## Metabolites detected in the liver of control male ICR mice

Livers were taken from male ICR mice that received water by oral gavage for two weeks and saline injections into the abdominal cavity. They served as untreated controls in a study of tetracycline-induced liver injury. Small molecules and lipids were extracted in aqueous methanol and profiled by untargeted liquid chromatography–mass spectrometry.

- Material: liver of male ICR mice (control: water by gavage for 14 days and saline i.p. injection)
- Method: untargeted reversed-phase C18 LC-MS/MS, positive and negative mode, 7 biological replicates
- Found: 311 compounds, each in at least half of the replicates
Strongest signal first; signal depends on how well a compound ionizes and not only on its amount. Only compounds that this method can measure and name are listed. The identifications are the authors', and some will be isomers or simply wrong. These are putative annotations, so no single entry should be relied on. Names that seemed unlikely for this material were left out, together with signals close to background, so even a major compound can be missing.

- LPC 18:2
- Linoleic acid
- Palmitic acid
- LPC 16:0
- Tauro-beta-muricholic acid
- FA 22:6
- Glycerophosphocholine
- Arachidonic acid
- Carnitine
- Choline
- Lactic acid
- Palmitoleic acid
- Pyruvic acid
- Xanthine
- Allantoin
- LPC 18:1
- Hypoxanthine
- Taurochenodeoxycholic acid
- LPE 22:6
- alpha-Linolenic acid
- Betaine
- Stearic acid
- Taurocholic acid
- Glucose
- Phosphocholine
- Malic acid
- Docosapentaenoic acid
- EPA
- Leucine
- CAR 18:1
- LPE 18:1
- Histidine
- AMP
- LPC 16:1
- PC 18:1_18:1
- Phenylalanine
- PE 18:1_22:6
- SM 34:1;O2
- Inosine
- FA 20:2
- CAR 18:2
- Alanine
- LPC 15:0
- Isoleucine
- CAR 2:0
- FA 20:1
- Myristic acid
- Cholesterol sulfate
- SM 18:1;O2/24:1
- Pyroglutamic acid
- CAR 16:0
- LPC 18:0
- PC 34:3
- Glutamine
- Creatinine
- CAR 20:4
- 2-Hydroxybutyric acid
- Tyrosine
- LPC 17:0
- PE 18:2_18:2
- ADMA
- Pantothenic acid
- CAR 3:0
- Uracil
- CAR 16:1
- Methionine
- PC 38:4
- CAR 5:0
- 2-Oxobutanoic acid
- LPC 20:4
- PC 16:0_20:4
- Fructose
- Glutamic acid
- Heptadecanoic acid
- Val-Arg
- Pentadecanoic acid
- CAR 4:0
- Glutarylcarnitine
- Glycerophosphoethanolamine
- Valine
- CAR 4:0;OH
- 3-Hydroxybutyric acid
- Sphingosine
- N6,N6,N6-Trimethyllysine
- Fumaric acid
- myo-Inositol
- Pantetheine
- 4-Guanidinobutanoic acid
- PC 38:6
- PG 16:0_18:1
- Isovalerylglycine
- Ornithine
- beta-Muricholic acid
- Gln-Lys
- N6-Acetyllysine or Gly-Leu
- Phenol sulfate
- Ketoleucine
- CAR 6:0
- Gly-Arg
- Leu-Ile
- Ala-Arg
- Thiamine
- PE 18:0_18:2
- LPC O-16:0
- LPC 14:0
- Val-Lys
- Pro-Hyp
- Thr-Arg
- 1-Methylhistidine
- Phenylpyruvic acid
- Adenine
- Threonine
- Val-Ile
- Glu-Arg
- Ser-Lys
- Gly-Val
- Ala-Gln
- PC 14:0_16:0
- Hexanoylglycine
- Proline
- Indoxyl sulfate
- CAR 14:0
- Uridine
- LPC 20:0
- Ergothioneine
- N-Acetylglutamic acid
- LPI 20:4
- Glyceric acid
- Lauric acid
- Nicotinamide
- PC 18:0_20:3
- Val-Phe
- Val-Thr
- GMP
- SM 18:1;O2/18:0
- LPC O-18:1
- Glu-Thr
- Val-Ala
- Lysine
- LPC 18:3
- Adenosine
- Tryptophan
- Phosphate
- Glutathione disulfide
- Val-Glu
- Thr-Phe
- Cysteine-glutathione disulfide
- 7-Methylguanine
- Phe-Leu
- Succinic acid
- Serine
- Pyridoxal
- Gln-Arg
- 4-Hydroxyphenylacetic acid
- UDP-N-acetylglucosamine
- CDP-choline
- PS 18:0_18:1
- LPE P-16:0
- Pseudouridine
- UMP
- PC O-16:0/22:6
- Equol
- SPB 18:0;O2
- PC O-16:0/18:1
- Gln-Asp
- LPE 22:4
- S-Adenosylmethionine
- CAR 10:1
- LPA 18:0
- Cytidine
- N-Acetylarginine
- N-Acetylalanine
- Phenylacetylglycine
- 3-Ureidoisobutyric acid
- Deoxyinosine
- Glutaric acid
- Guanosine
- gamma-Glu-Ala
- Ser-His
- Ala-Ala
- Glycine
- Ala-Leu
- Riboflavin
- Phe-Pro
- N1-Methyl-4-pyridone-3-carboxamide
- Pro-Leu
- 2-Hydroxyglutaric acid
- Glucuronic acid
- Phosphoethanolamine
- Pipecolic acid
- Cer 18:1;O2/16:0
- Arg-Phe
- Saccharopine
- SM 18:1;O2/18:1
- Homoarginine
- SM 18:1;O2/20:0
- Val-Met
- CAR 14:1
- Asn-Arg
- Gln-Ser
- Ala-Gly
- Xanthosine
- Thiamine monophosphate
- Asn-Lys
- Ser-Phe
- Citric acid
- LPC P-16:0
- Tyr-Val
- CMP
- CAR 8:0
- Glycerophosphoinositol
- Aspartic acid
- Acetylglycine
- PC 16:0_18:0
- gamma-Glu-Glu
- Isovaleric acid
- N-Acetylglucosamine 1-phosphate
- UDP-glucose
- GABA
- 2-Aminobutyric acid
- S-Adenosylhomocysteine
- Gly-Phe
- Cholic acid
- Val-Val
- Arg-Met
- Methylmalonic acid
- N-Acetylglucosamine
- Glycolic acid
- Thr-Leu
- LPI 18:0
- Guanidoacetic acid
- CAR 12:0
- Arg-Pro
- 1-Methylnicotinamide
- Ser-Ser
- Ser-Glu
- Dihydroxyacetone phosphate
- CAR 14:2
- Cytosine
- Glucosamine
- CAR 10:0
- 5'-Methylthioadenosine
- N-Acetylaspartic acid
- Methylimidazoleacetic acid
- Anserine
- Asp-Arg
- Arginine
- Hippuric acid
- Glu-Val
- 4-Hydroxyproline
- Asp-Leu
- CDP-ethanolamine
- Spermine
- Gln-Gln
- cis-Aconitic acid
- Guanine
- Phe-Ala
- Arg-Tyr
- Gln-Thr
- Creatine
- SM 18:1;O2/14:0
- Asparagine
- gamma-Glu-Val
- LPC P-18:1
- Ser-Ala
- Tyr-Thr
- Tyr-Ala
- Taurolithocholic acid
- HexCer 18:1;O2/16:0
- Ala-Ser
- PI 16:0_18:1
- Tyr-Phe
- Ala-Thr
- Thymine
- CAR 12:1
- Pyridoxamine 5'-phosphate
- Kynurenic acid
- N-Acetylneuraminic acid
- 2-Oxoglutaric acid
- 7-Ketolithocholic acid
- Chenodeoxycholic acid
- NAD+
- Ala-Glu
- Histamine
- 2-Aminoadipic acid
- Val-Asn
- gamma-Glu-Gln
- Argininosuccinic acid
- ADP-ribose
- LPI 18:2
- Deoxyuridine
- ADP
- Serotonin
- Nicotinic acid
- Citrulline
- Asp-Gly
- Glycerol 3-phosphate
- LPI 18:1
- Ala-Trp
- Thymidine
- N1-Methyl-2-pyridone-5-carboxamide
- N2,N2-Dimethylguanosine
- Thiamine pyrophosphate
- Gly-Asp
- FAD
- Glycocholic acid
- Gly-His
- LPC 22:6
- UDP
- FMN
- Cys-Pro

Lysophosphatidylcholines and free fatty acids such as linoleic, palmitic and docosahexaenoic acid give the strongest signals, along with taurine-conjugated bile acids. Tauro-beta-muricholic acid is a bile acid typical of mice and is prominent here. Intensities differ in how readily each compound ionizes, so the ranking is not a ranking of amounts.